== BMP 34:2 ==

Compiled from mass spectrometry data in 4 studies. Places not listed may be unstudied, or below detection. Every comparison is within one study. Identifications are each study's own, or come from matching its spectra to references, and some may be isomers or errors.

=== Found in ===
CHO-K1 cells (Cricetulus griseus)  1 study
skeletal muscle (Homo sapiens)  1 study
heart left ventricle (Homo sapiens)  1 study
heart (Mus musculus)  1 study